# 4-(Methylamino)butanoic acid

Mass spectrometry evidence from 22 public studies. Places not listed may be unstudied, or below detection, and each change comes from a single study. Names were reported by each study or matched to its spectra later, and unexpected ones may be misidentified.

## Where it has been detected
urine (Homo sapiens) | 3 studies
blood serum (Mus musculus) | 3 studies
liver (Mus musculus) | 3 studies
feces (Homo sapiens) | 2 studies
cecal contents (Mus musculus) | 2 studies
gastrocnemius muscle (Mus musculus) | 2 studies
quadriceps muscle (Mus musculus) | 2 studies
brain (Mus musculus) | 2 studies
whole body (Drosophila melanogaster) | 1 study
patient-derived xenograft tumor (Homo sapiens with Mus musculus) | 1 study
glioblastoma xenograft (Homo sapiens with Mus musculus) | 1 study
blood plasma (Homo sapiens) | 1 study
blood plasma (Mus musculus) | 1 study
epididymal white adipose tissue (Mus musculus) | 1 study
visceral white adipose tissue (Mus musculus) | 1 study
placenta (Mus musculus) | 1 study
fetal serum (Mus musculus) | 1 study
striatum (Mus musculus) | 1 study
cecal content (Rattus norvegicus) | 1 study
blood serum (Rattus norvegicus) | 1 study
blood serum (Sus scrofa) | 1 study

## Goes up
liver of adult male C57BL/6J mice; high-fat diet vs standard diet, wild type: 1.5× (n=5)

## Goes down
liver of C57BL/6 mice; high-fat high-sucrose diet vs low-fat low-sucrose diet: 1.6× (n=8)